**TG 16:0_22:6_22:6**

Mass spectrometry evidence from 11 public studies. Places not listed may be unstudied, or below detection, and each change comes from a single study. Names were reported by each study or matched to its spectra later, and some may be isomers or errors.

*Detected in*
- liver (Mus musculus) | 4 studies
- brain (Mus musculus) | 2 studies
- kidney marrow (Danio rerio) | 1 study
- cultured cells (Emiliania huxleyi) | 1 study
- cultured cells (Emiliania huxleyi with Emiliania huxleyi virus) | 1 study
- blood plasma (Mus musculus) | 1 study
- kidney (Mus musculus) | 1 study
- retina (Mus musculus) | 1 study

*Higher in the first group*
- transient MCAO (5 days, control liposomes) vs sham [brain hemisphere of adult male mice]: 1.8x (n=5)
- methionine-choline deficient diet vs control diet [liver of mice]: 44x (n=6)

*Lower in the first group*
- avasimibe vs none, both on a high-fat diet [kidneys of 8-month-old female C57BL/6J mice]: 3x (n=3)
- high-fat diet vs control diet [liver of male ICR mice]: 2.3x (n=6)